TG 18:0_18:0_18:1

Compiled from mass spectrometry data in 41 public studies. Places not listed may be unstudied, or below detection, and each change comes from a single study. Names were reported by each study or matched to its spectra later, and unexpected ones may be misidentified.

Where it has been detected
- heart (Mus musculus); 4 studies
- blood serum (Homo sapiens); 3 studies
- blood plasma (Homo sapiens); 3 studies
- blood plasma (Mus musculus); 3 studies
- liver (Mus musculus); 3 studies
- coelomic fluid (Azumapecten farreri); 1 study
- wing (Bombyx mori); 1 study
- BmN cells (Bombyx mori); 1 study
- lung (Canis lupus familiaris); 1 study
- lung (Canis lupus familiaris with Toxocara canis); 1 study
- blood serum (Gallus gallus); 1 study
- HCT116 cells (Homo sapiens); 1 study
- NCI-H460 cells (Homo sapiens); 1 study
- HEC-1-B cells (Homo sapiens); 1 study
- gingiva (Homo sapiens); 1 study
- OVCAR-8 cells (Homo sapiens); 1 study
- 786-O cells (Homo sapiens); 1 study
- PANC-1 cells (Homo sapiens); 1 study
- SW1990 cells (Homo sapiens); 1 study
- bone marrow-derived osteoclasts (Mus musculus); 1 study
- skin wound (Mus musculus); 1 study
- skin (Mus musculus); 1 study
- C2C12 cells (Mus musculus); 1 study
- hepatocytes (Mus musculus); 1 study
- milk (Mus musculus); 1 study
- renal proximal tubule cells (Mus musculus); 1 study
- kidney (Mus musculus); 1 study
- retina (Mus musculus); 1 study
- colon contents (Mus musculus); 1 study
- colon contents (Mus musculus with Trichinella spiralis); 1 study
- skeletal muscle satellite cells (Ovis aries); 1 study
- backfat (Sus scrofa); 1 study
- liver (Sus scrofa); 1 study
- larva (Tenebrio molitor); 1 study

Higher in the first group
- HSV-1 infection (18 h) vs mock [GM-CSF bone marrow-derived dendritic cells from C57BL/6J mice]: 2-fold (n=5)
- two-hit HFpEF (high-fat diet + L-NAME) vs control [heart tissue of mice]: 5.1-fold (n=3)

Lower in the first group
- fatal vs asymptomatic COVID-19 [serum of adult COVID-19 patients without major comorbidities]: 2.9-fold (n=16)
- ECI2 overexpression vs negative control vector [human HCT116 colorectal cancer cells]: 3.7-fold (n=3)